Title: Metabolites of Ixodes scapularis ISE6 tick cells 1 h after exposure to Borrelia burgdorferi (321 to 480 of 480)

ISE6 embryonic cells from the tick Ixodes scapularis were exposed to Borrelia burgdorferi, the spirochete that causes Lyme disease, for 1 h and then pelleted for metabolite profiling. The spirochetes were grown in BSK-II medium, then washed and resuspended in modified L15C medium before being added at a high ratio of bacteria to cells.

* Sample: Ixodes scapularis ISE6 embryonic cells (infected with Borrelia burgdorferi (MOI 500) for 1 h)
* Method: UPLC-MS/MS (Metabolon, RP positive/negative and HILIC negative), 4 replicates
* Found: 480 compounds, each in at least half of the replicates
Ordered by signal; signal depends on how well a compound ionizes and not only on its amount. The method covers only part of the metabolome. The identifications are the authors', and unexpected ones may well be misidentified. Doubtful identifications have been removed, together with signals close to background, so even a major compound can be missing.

* S-Methylcysteine
* 1-Methyladenine
* UDP-galactose
* 2-Methylcitric acid or Homocitric acid
* Deoxyguanosine
* Malonic acid
* LPE 18:0 (tentative)
* Ribonic acid
* Nonadecanoic acid
* gamma-Glu-Lys
* Glucuronic acid
* SPB 16:1;O2 (tentative)
* N6-Methyllysine
* FA 14:1
* 2-Hydroxy-3-methylbutyric acid
* FA 16:2
* 2-Hydroxystearic acid
* N2-Acetylornithine
* Gluconic acid
* Gulonic acid (tentative)
* 1-Methyl-4-imidazoleacetic acid
* 2-Hydroxypalmitic acid
* 2-Oxoglutaramic acid (tentative)
* LPI 16:0 (tentative)
* Citric acid
* LPG 18:1 (tentative)
* LPE P-16:0 (tentative)
* CAR 16:1 (tentative)
* Acetylglycine
* Phosphoarginine
* LPS 18:1
* Deoxyuridine
* Histamine
* Inosine
* LPE 18:2 (tentative)
* Sedoheptulose
* N-Acetylarginine
* LPC 18:2
* dAMP 3'
* FAD
* 5-Hydroxylysine
* N-Acetylhistidine
* SM 18:1;O2/16:0;O
* Citraconic acid or Glutaconic acid
* Uracil
* 4-Hydroxyphenyllactic acid
* Gly-Leu
* Thiamine
* N-Acetylthreonine
* LPC 16:0 (tentative)
* PE 16:0_22:6 (tentative)
* CAR 6:0
* CDP-ethanolamine
* 2',3'-Cyclic GMP
* LPC 16:1 (tentative)
* 3-Hydroxyisobutyric acid
* Benzoic acid
* 3,4-Dihydroxybutyric acid
* Imidazolelactic acid
* Oleoyl ethanolamide
* CAR 18:2 (tentative)
* N2,N2-Dimethylguanosine
* N1-Acetylspermidine or N8-Acetylspermidine
* Nicotinamide riboside
* 5-Methylcytidine
* Dihydrouridine
* Deoxyinosine
* Riboflavin
* N5-Acetylornithine
* gamma-Glu-Tyr
* CAR 20:1 (tentative)
* FA 22:1
* 2-Hydroxyisocaproic acid
* 3-Methylcytidine
* N-Acetylglucosamine 1-phosphate
* DG 18:1_18:2
* Xanthosine 5'-monophosphate
* Thymidine 3'-monophosphate
* N6-Acetyllysine
* Arachidonic acid
* Arabitol or Xylitol
* 2-Aminoadipic acid
* Aconitic acid
* Succinyladenosine
* LPE 20:4 (tentative)
* Pantetheine
* Phe-Gly
* Pyridoxal 5'-phosphate
* 2',3'-Cyclic UMP
* gamma-Glu-Phe
* Thymine
* Saccharopine
* 5-Methyluridine
* Caprylic acid
* Cytidylylcytidine (tentative)
* C-Glycosyltryptophan
* Ile-Gly
* LPG 18:0
* 3-Methylglutaconic acid
* Pyridoxine 5'-phosphate
* Val-Gly
* N-Acetyl-beta-alanine
* Azelaic acid
* Uric acid
* SM 33:2;O2 (tentative)
* 4-Hydroxyphenylpyruvic acid
* DG 16:0_18:1 (tentative)
* Dihydrobiopterin
* SM 31:1;O2 (tentative)
* 3-Hydroxybutyric acid
* N-Acetylasparagine
* IMP
* CAR 8:0
* Phosphothreonine
* 4-Pyridoxic acid
* Dephospho-CoA
* LPG 16:0 (tentative)
* Maltose
* Retinol
* N-Acetylvaline
* Adenosine 2',3'-cyclic phosphate
* N-Acetylphenylalanine
* 2-Hydroxy-3-methylpentanoic acid
* PC 16:0_22:6
* Trp-Gly
* Cytidine 2',3'-cyclic phosphate
* 2'-GMP (tentative)
* N-Acetylleucine
* Pantetheine 4'-phosphate
* 2'-O-Methyluridine
* LPG 18:2 (tentative)
* LPC P-16:0 (tentative)
* PE 16:0_18:0 (tentative)
* UDP-glucose
* Suberic acid
* CAR 20:2 (tentative)
* Dihydroorotic acid
* Caproic acid
* Orotidine
* Cysteinesulfinic acid
* Heptanoic acid
* ADP-ribose
* 3-(3-Amino-3-carboxypropyl)uridine (tentative)
* Ribitol
* Anthranilic acid
* FMN
* N-Acetylisoleucine
* LPS 16:0 (tentative)
* Cyclo(Pro-Tyr)
* N-Acetyltyrosine
* N6-Carbamoylthreonyladenosine
* Indolelactic acid
* Folic acid
* 1-Methylinosine
* Xanthosine
* Cytidylyluridine (tentative)
* 1-Carboxyethylphenylalanine
* cAMP
* 1-Carboxyethylleucine
* 1-Carboxyethylisoleucine